**PE O-18:0_20:4**

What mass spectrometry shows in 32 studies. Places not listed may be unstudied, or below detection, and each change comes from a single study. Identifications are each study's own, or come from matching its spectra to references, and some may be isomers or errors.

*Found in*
blood plasma (Homo sapiens)  2 studies
blood serum (Homo sapiens)  2 studies
heart (Mus musculus)  2 studies
blood serum (Mus musculus)  2 studies
coelomic fluid (Azumapecten farreri)  1 study
colostrum (Bos taurus)  1 study
blood serum (Bos taurus)  1 study
HCT116 cells (Homo sapiens)  1 study
blood (Homo sapiens)  1 study
HCCLM3 cells (Homo sapiens)  1 study
colorectal tumor (Homo sapiens)  1 study
breast cancer xenograft (Homo sapiens with Mus musculus)  1 study
breast cancer xenograft (Homo sapiens with Mus musculus with Gallus gallus)  1 study
HEC-1-B cells (Homo sapiens)  1 study
786-O xenograft tumor (Homo sapiens with Mus musculus)  1 study
urine (Homo sapiens)  1 study
PANC-1 cells (Homo sapiens)  1 study
SW1990 cells (Homo sapiens)  1 study
breast cancer cell lines (Homo sapiens)  1 study
EO771 cells (Mus musculus)  1 study
medial prefrontal cortex (Mus musculus)  1 study
skin wound (Mus musculus)  1 study
skin (Mus musculus)  1 study
colon (Mus musculus)  1 study
C2C12 cells (Mus musculus)  1 study
subcutaneous adipose tissue (Mus musculus)  1 study
kidney (Mus musculus)  1 study
testis (Mus musculus)  1 study
bone marrow-derived megakaryocytes (Mus musculus)  1 study
megakaryocytes (Mus musculus)  1 study
backfat (Sus scrofa)  1 study
liver (Sus scrofa)  1 study
blubber (Tursiops truncatus)  1 study

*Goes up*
pre-IBD (high-fat diet plus antibiotics) vs healthy control [colon tissue of mice]: 1.6× (n=6)

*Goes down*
day 3 vs day 1 of megakaryocyte differentiation [megakaryocytes differentiated in culture with thrombopoietin from bone marrow cells of C57BL/6J mice]: quantified only in day 1 (n=3)
day 7 vs day 1 of megakaryocyte differentiation [megakaryocytes differentiated in culture with thrombopoietin from bone marrow cells of C57BL/6J mice]: quantified only in day 1 (n=3)
chick CAM engraftment vs ex vivo slice culture, day 9 [human primary triple-negative breast cancer patient-derived xenograft tumour tissue]: 2.1× (n=3)
day 9 vs day 2 on chick CAM, fresh fragments [human primary triple-negative breast cancer patient-derived xenograft tumour tissue]: 2.2× (n=3)
palmitoleic acid (5 µM, 2 days) vs DMSO [mouse EO771 breast cancer cells]: 1.9× (n=3)
ECI2 overexpression vs negative control vector [human HCT116 colorectal cancer cells]: 2.9× (n=3)
FSG67 vs DMSO vehicle, both 7 days with thrombopoietin [megakaryocytes from bone marrow of C57BL/6J mice]: 1.8× (n=3)
day 7 thrombopoietin culture vs freshly isolated day 0 [megakaryocytes from bone marrow of C57BL/6J mice]: 2.2× (n=3)